SQDG 18:3_18:3

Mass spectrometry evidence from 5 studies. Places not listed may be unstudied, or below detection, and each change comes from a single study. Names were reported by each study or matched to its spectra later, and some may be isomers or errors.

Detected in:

shoot (Arabidopsis thaliana)	1 study
leaf (Arabidopsis thaliana)	1 study
leaf (Arabidopsis thaliana with Pseudomonas syringae)	1 study
leaf (Camellia sinensis)	1 study
shoot (Lavandula angustifolia)	1 study
shoot (Secale cereale)	1 study